Blood plasma lipids of male wildland firefighters at rest before strenuous exercise (human, positive-ion LC-MS/MS)

EDTA blood plasma was taken from male wildland firefighters at baseline, before a 45-minute strenuous hike over hilly terrain in full firefighting gear. Lipids were extracted with chloroform, methanol and water and analysed by reverse-phase liquid chromatography–tandem mass spectrometry in positive ion mode. Species are named by lipid class and fatty acyl composition; where the individual chains could not be resolved, only the total carbons and double bonds are given.

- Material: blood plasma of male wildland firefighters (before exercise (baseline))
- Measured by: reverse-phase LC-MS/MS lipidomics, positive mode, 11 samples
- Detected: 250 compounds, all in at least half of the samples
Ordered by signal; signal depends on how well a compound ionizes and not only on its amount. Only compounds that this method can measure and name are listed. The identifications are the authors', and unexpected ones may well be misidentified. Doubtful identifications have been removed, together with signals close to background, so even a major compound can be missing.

PC 16:0_18:2; PC 18:0_18:2; PC 16:0_18:1; PC 16:0_20:4; PC 18:0_20:4; TG 16:0_18:1_18:2; TG 16:0_18:1_18:1; SM 18:1;O2/16:0; PC 16:0_20:3; PC 18:1_18:2; SM 18:1;O2/24:1; TG 16:0_18:2_18:2 or TG 16:0_18:1_18:3.
PC 18:0_18:1; PC 16:0_22:6; SM 18:1;O2/22:0; LPC 16:0; PC 18:0_20:3; LPC 18:2; SM 18:1;O2/24:0; SM 18:2;O2/24:1; PC 18:2_18:2; SM 18:2;O2/24:0; TG 18:1_18:1_18:2; TG 50:2.
TG 18:1_18:1_18:1; TG 50:3; SM 18:1;O2/23:0; TG 16:0_16:0_18:1; TG 18:1_18:1_18:3 or TG 18:1_18:2_18:2; PC 18:1_20:4 or PC 16:0_22:5; PC 18:0_22:6; CE 18:2; SM 16:1;O2/22:0; SM 18:2;O2/22:0; PC 18:1_18:1; LPC 18:0.
TG 16:0_18:0_18:1; PC O-16:0/20:4; TG 18:0_18:1_18:1; PC 16:0_16:0; SM 18:1;O2/18:0; PC O-18:1_20:4 or PC P-18:0_20:4; LPC 18:1; PC 16:0_20:5; SM 18:2;O2/23:0; TG 14:0_16:0_18:1; PC 17:0_18:2; PC O-18:0/20:4.
PC P-16:0/20:4; TG 48:2; TG 16:0_18:2_18:3 or TG 16:1_18:2_18:2; SM 16:1;O2/23:0; TG 18:1_18:2_18:3; PC 18:0_22:5; TG 56:6; TG 16:0_18:1_20:4; PC 18:2_20:4; SM 18:2;O2/16:0; PC 16:0_22:5; SM 16:1;O2/24:1.
TG 56:7; PC P-16:0/18:2; TG 50:4; PC 16:0_18:3; TG 16:0_18:1_20:5 or TG 16:0_18:2_20:4; PC O-16:0/18:2; SM 17:1;O2/24:1; PC 16:0_22:4; SM 16:1;O2/16:0; PC O-16:0_18:1; TG 46:1; LPC 20:4.
TG 48:3; PC 18:0_22:4; PC 18:1_20:3; SM 17:1;O2/16:0; PC 16:0_18:0; SM 18:2;O2/18:0; CE 20:4; PC 16:1_18:2; TG 18:0_18:1_20:4; PC 17:0_18:1; TG 17:0_18:1_18:2; PC 14:0_18:2.
PC 17:0_20:4; PC P-18:0/20:4; TG 51:3; CE 18:1; CE 18:3; PC 18:1_22:6; PC 15:0_18:2; TG 16:0_18:1_22:6; SM 18:2;O2/20:0; TG 16:0_16:0_18:0; PC 18:0_20:2; TG 17:0_18:1_18:1.
PC O-16:0/16:0; PC O-18:0/18:2; TG 16:0_20:4_20:4 or TG 16:0_18:2_22:6; TG 16:0_18:1_20:0; PC P-18:1_20:4; CE 22:6; LPC 20:3; TG 18:2_18:2_18:3; SM 34:0;O2; TG 15:0_16:0_18:1; PC 14:0_16:0; SM 19:1;O2/24:1.
TG 51:1; TG 17:1_18:1_18:2; TG 16:0_16:0_16:0; PC O-16:0_22:4; DG 18:1_18:2; PC P-16:0/16:0; TG 44:1; PC O-18:1/18:2; PC O-20:1_20:4; SM 18:1;O2/17:0; TG 15:0_16:0_18:2; TG 18:1_18:2_22:6.
PC O-16:0/22:6; LPC 22:6; PC O-16:0/20:3; SM 19:1;O2/24:0; PC 14:0_20:4; TG 14:0_16:0_16:0; PC 17:0_20:3; TG 18:1_18:2_20:0 or TG 18:0_18:2_20:1; CE 20:3; TG 15:0_18:2_18:2; TG 14:0_18:2_18:3; TG 44:0.
PC 16:1_20:4; PC O-18:0/22:6; TG 12:0_18:2_18:2; TG 18:0_18:1_20:3; SM 18:1;O2/25:0; TG 58:8; DG 18:1_18:1; SM 18:1;O2/25:1; TG 16:0_18:0_18:0; SM 18:0;O2/22:0; LPC 17:0; TG 44:2.
PC 20:4_20:4; TG 46:3; TG 18:1_18:1_22:5 or TG 18:0_18:1_22:6; HexCer 18:1;O2/24:0; PC 15:0_20:4; TG 18:2_18:2_22:6; PC P-16:0/22:6; TG 56:2; SM 36:0;O2; PC O-18:0_20:3; TG 18:1_18:1_22:4; LPC 16:1.
CE 20:5; SM 18:2;O2/25:0; SM 18:2;O2/21:0; TG 10:0_16:0_16:0 or TG 12:0_14:0_16:0; SM 38:0;O2; PC 17:0_22:6; LPC 14:0; TG 17:1_18:2_18:2; PC 17:1_18:2; PC 15:0_16:0; PC 20:3_20:4; PC O-18:0_16:0.
PC P-18:0_22:6; TG 42:1; PC 15:0_20:3; PC 20:0_20:4; PC 18:2_20:5; PC 18:2_22:6; HexCer 18:1;O2/22:0; SM 18:1;O2/26:1; DG 16:0_18:1; SM 18:2;O2/25:1; TG 17:0_18:0_18:1; PC 15:0_22:6.
LPC O-16:0; PC 19:0_20:4; TG 47:0; TG 49:0; PC 14:0_22:6; TG 56:1; TG 14:0_18:2_22:6; TG 18:0_18:1_22:6; DG 18:2_18:2; DG 16:0_18:2; HexCer 18:1;O2/23:0; LPC 15:0.
SM 18:2;O2/14:0; PC 18:0_18:0; PC P-18:0_18:1; PC P-16:0/20:5; TG 16:0_18:1_24:1; PC O-16:0_16:1; PC 17:0_22:5; LPC 20:5; TG 18:1_20:4_22:6; PC 20:4_22:6; TG 18:1_18:2_22:0; TG 10:0_14:0_16:0 or TG 12:0_14:0_14:0.
SM 18:2;O2/18:1; LPC 22:4; TG 18:2_18:3_22:6; PC 17:1_20:4; SM 18:1;O2/26:0; SM 32:0;O2; PC 17:0_20:5; LPC 20:2; CE 22:5; PC 12:0_18:1 or PC 14:0_16:1; TG 18:0_18:1_22:4; SM 18:1;O2/17:1.
TG 54:0; LPC 18:3; TG 12:0_12:0_18:2; SM 30:1;O2; TG 51:0; TG 10:0_18:2_18:2; TG 16:0_20:4_22:6; TG 16:0_18:1_24:0 or TG 18:0_18:1_22:0; PC 16:1_22:6; HexCer 18:1;O2/24:1; PC 18:2_22:5; TG 12:0_18:2_18:3.
DG 18:0_18:1; LPC 20:1; CAR 16:0; TG 18:1_18:2_24:0; TG 60:12; TG 60:2; LPC 17:1; LPC 20:0; CE 16:0; PC 14:0_18:3; CAR 10:1; LPC 24:0.
PC 14:0_20:5; DG 16:0_18:0; LPC 19:0; PC 16:1_20:5; CAR 12:1; CAR 12:0; DG 18:0_18:0; LPC 22:0; CAR 14:1; TG 18:2_20:5_22:6.

Phosphatidylcholines that pair palmitate or stearate with linoleate, oleate or arachidonate lead the list, followed by triacylglycerols built mainly from 16:0, 18:1 and 18:2 chains, sphingomyelins and lysophosphatidylcholines. Classes such as cholesteryl esters and diacylglycerols ionize less efficiently there, so their places in the list do not track their amounts in plasma.